## Trypanothione

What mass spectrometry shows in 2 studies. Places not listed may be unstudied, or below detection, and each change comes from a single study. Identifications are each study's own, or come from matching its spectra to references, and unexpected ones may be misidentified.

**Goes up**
  amphotericin B-resistant line A vs parental wild type [cultured Leishmania mexicana M379 promastigotes]: 21-fold (n=4)
  amphotericin B-resistant line C vs parental wild type [cultured Leishmania mexicana M379 promastigotes]: 6.5-fold (n=4)
  amphotericin B-resistant line D vs parental wild type [cultured Leishmania mexicana M379 promastigotes]: 12-fold (n=4)

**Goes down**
  HD871-1 (36 h) vs DMSO vehicle [axenic amastigotes of Leishmania mexicana]: 6.5-fold (n=4)